Title: Venom metabolites of the king cobra, Ophiophagus hannah

The king cobra is a large elapid that preys mainly on other snakes. A sample of its venom was filtered through a 10 kDa membrane to strip out proteins. The low-molecular-weight fraction was analysed by HILIC LC-MS, which captures nucleosides, amino acids, small peptides and other polar compounds.

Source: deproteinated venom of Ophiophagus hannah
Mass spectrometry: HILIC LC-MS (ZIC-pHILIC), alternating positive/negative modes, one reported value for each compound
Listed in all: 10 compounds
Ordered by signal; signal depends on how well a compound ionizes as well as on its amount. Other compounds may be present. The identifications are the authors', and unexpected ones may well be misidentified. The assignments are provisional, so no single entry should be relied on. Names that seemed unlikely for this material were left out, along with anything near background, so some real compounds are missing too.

rank	metabolite
1	4-Guanidinobutanoic acid
2	2-Oxoarginine
3	Citric acid
4	Guanosine
5	Pro-Pro
6	Imidazoleacetic acid
7	Guanine
8	Proline
9	Choline
10	Creatine

Arginine-derived guanidino compounds dominate the top of the list, led by 4-guanidinobutanoic acid and followed by 2-oxoarginine. Citric acid, guanosine and guanine are also prominent. The dipeptide Pro-Pro and free proline fit the proline-rich peptides that are common in snake venoms.